## DG 16:0_22:5

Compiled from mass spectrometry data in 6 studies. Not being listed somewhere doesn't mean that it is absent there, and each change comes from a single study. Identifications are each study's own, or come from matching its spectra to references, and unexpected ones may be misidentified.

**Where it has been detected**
  liver (Mus musculus) | 2 studies
  blood plasma (Homo sapiens) | 1 study
  EO771 cells (Mus musculus) | 1 study
  testis (Mus musculus) | 1 study

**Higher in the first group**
  blood serum of male C57BL/6J mice | DSS-induced colitis vs untreated | 15x (n=6)

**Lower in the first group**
  mouse EO771 breast cancer cells | palmitoleic acid (5 µM, 2 days) vs DMSO | 2.9x (n=3)